Cer 18:1;O2/22:0

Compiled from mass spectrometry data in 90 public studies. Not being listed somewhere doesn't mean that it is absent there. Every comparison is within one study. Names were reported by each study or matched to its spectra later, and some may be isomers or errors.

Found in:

- blood plasma (Homo sapiens) | 9 studies
- blood serum (Homo sapiens) | 6 studies
- liver (Mus musculus) | 6 studies
- heart (Mus musculus) | 5 studies
- blood serum (Mus musculus) | 3 studies
- HCT116 cells (Homo sapiens) | 2 studies
- breast milk (Homo sapiens) | 2 studies
- blood plasma (Mus musculus) | 2 studies
- colon contents (Mus musculus) | 2 studies
- brain (Mus musculus) | 2 studies
- lung (Canis lupus familiaris) | 1 study
- lung (Canis lupus familiaris with Toxocara canis) | 1 study
- kidney marrow (Danio rerio) | 1 study
- peripheral blood mononuclear cells (Homo sapiens) | 1 study
- blood (Homo sapiens) | 1 study
- CEM-T4 cells (Homo sapiens) | 1 study
- Jurkat cells (Homo sapiens) | 1 study
- MOLT-4 cells (Homo sapiens) | 1 study
- ED cells (Homo sapiens) | 1 study
- MT-4 cells (Homo sapiens) | 1 study
- TL-Om1 cells (Homo sapiens) | 1 study
- nasal lavage fluid (Homo sapiens) | 1 study
- HEK293T cells (Homo sapiens) | 1 study
- iPSC-derived brain organoids (Homo sapiens) | 1 study
- colorectal tumor (Homo sapiens) | 1 study
- breast cancer xenograft (Homo sapiens with Mus musculus) | 1 study
- breast cancer xenograft (Homo sapiens with Mus musculus with Gallus gallus) | 1 study
- DLD-1 cells (Homo sapiens) | 1 study
- LIM1215 cells (Homo sapiens) | 1 study
- tear fluid (Homo sapiens) | 1 study
- N/TERT-1 cells (Homo sapiens) | 1 study
- 786-O xenograft tumor (Homo sapiens with Mus musculus) | 1 study
- cortical organoids (Homo sapiens) | 1 study
- saliva (Homo sapiens) | 1 study
- urine (Homo sapiens) | 1 study
- colorectal cancer organoids (Homo sapiens) | 1 study
- gingiva (Homo sapiens) | 1 study
- meningioma (Homo sapiens) | 1 study
- HepG2 cells (Homo sapiens) | 1 study
- AGS cells (Homo sapiens) | 1 study
- AGS cells (Homo sapiens with Human gammaherpesvirus 4) | 1 study
- OVCAR-8 cells (Homo sapiens) | 1 study
- in vitro-differentiated adipocytes (Homo sapiens) | 1 study
- cerebral cortex (Homo sapiens) | 1 study
- corpus callosum (Homo sapiens) | 1 study
- PANC-1 cells (Homo sapiens) | 1 study
- SW1990 cells (Homo sapiens) | 1 study
- breast cancer cell lines (Homo sapiens) | 1 study
- gastrocnemius muscle (Mus musculus) | 1 study
- epidermis (Mus musculus) | 1 study
- striatum (Mus musculus) | 1 study
- feces (Mus musculus) | 1 study
- feces (Mus musculus with Romboutsia ilealis) | 1 study
- EO771 cells (Mus musculus) | 1 study
- cancer-associated adipocytes (Mus musculus) | 1 study
- bone marrow-derived osteoclasts (Mus musculus) | 1 study
- skin wound (Mus musculus) | 1 study
- spleen B cells (Mus musculus) | 1 study
- skin (Mus musculus) | 1 study
- tear fluid (Mus musculus) | 1 study
- colon (Mus musculus) | 1 study
- hepatocytes (Mus musculus) | 1 study
- milk (Mus musculus) | 1 study
- colon contents (Mus musculus with Toxoplasma gondii) | 1 study
- renal proximal tubule cells (Mus musculus) | 1 study
- kidney (Mus musculus) | 1 study
- testis (Mus musculus) | 1 study
- bone marrow-derived megakaryocytes (Mus musculus) | 1 study
- cerebral cortex (Mus musculus) | 1 study
- retina (Mus musculus) | 1 study
- colon contents (Mus musculus with Trichinella spiralis) | 1 study
- hippocampus (Mus musculus) | 1 study
- skeletal muscle satellite cells (Ovis aries) | 1 study
- left ventricle (Papio anubis) | 1 study
- blood serum (Rattus norvegicus) | 1 study
- blood serum (Sus scrofa) | 1 study
- backfat (Sus scrofa) | 1 study
- abdominal subcutaneous adipose tissue (Sus scrofa) | 1 study
- bone marrow adipose tissue (Sus scrofa) | 1 study
- mesenteric adipose tissue (Sus scrofa) | 1 study
- epicardial adipose tissue (Sus scrofa) | 1 study
- omental adipose tissue (Sus scrofa) | 1 study
- intermuscular adipose tissue (Sus scrofa) | 1 study
- mammary adipose tissue (Sus scrofa) | 1 study
- pericardial adipose tissue (Sus scrofa) | 1 study
- perirenal adipose tissue (Sus scrofa) | 1 study
- retroperitoneal adipose tissue (Sus scrofa) | 1 study
- spleen-associated adipose tissue (Sus scrofa) | 1 study
- perivascular adipose tissue (Sus scrofa) | 1 study
- subcutaneous adipose tissue (Sus scrofa) | 1 study
- liver (Sus scrofa) | 1 study
- blubber (Tursiops truncatus) | 1 study

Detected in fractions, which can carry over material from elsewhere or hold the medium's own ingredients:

- BV-2 cells, culture medium (Mus musculus) | 1 study

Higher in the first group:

- C6-ceramide vs DMSO, EBV-infected cells [human AGS gastric carcinoma cells]: 2.1-fold (n=3)
- ApcMin/+ vs wild type, both on a high-fat diet [blood serum of male mice on a 60% high-fat diet]: 2.8-fold (n=6)
- Trichinella spiralis infection (8 dpi) vs uninfected [colon contents of male C57BL/6 mice]: 3-fold (n=6)
- Fatp4 knockout vs heterozygous control [ceramide fraction of free lipids from epidermis of newborn mice]: 2.1-fold (n=4)

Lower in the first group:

- Epstein-Barr virus infected vs uninfected, both untreated [human AGS gastric carcinoma cells]: 2.3-fold (n=3)
- Epstein-Barr virus infected vs uninfected, both DMSO-treated [human AGS gastric carcinoma cells]: 1.8-fold (n=3)
- Darapladib vs no inhibitor, both during 5 days of RANKL-induced osteoclast differentiation [osteoclasts differentiated with RANKL from mouse bone marrow-derived macrophages]: 1.9-fold (n=5)
- palmitoleic acid (5 µM, 2 days) vs DMSO [mouse EO771 breast cancer cells]: 2.6-fold (n=3)
- Fatp4 knockout with Fatp1 transgene vs Fatp4 knockout [ceramide fraction of free lipids from epidermis of newborn mice]: 2.2-fold (n=4)
- ECI2 overexpression vs negative control vector [human HCT116 colorectal cancer cells]: 2.8-fold (n=3)
- female vs male, both XY sex chromosomes [liver of mice]: 1.8-fold (n=11)
- female vs male, both XX sex chromosomes [liver of mice]: 1.7-fold (n=10)
- MMD knockout (empty vector) vs non-targeting control [human OVCAR-8 ovarian carcinoma cells]: 1.8-fold (n=3)
- Acaca deficiency vs control, day 8 after LCMV infection [donor T follicular helper cells sorted from spleens of mouse recipients 8 days after LCMV infection]: 2-fold (n=4)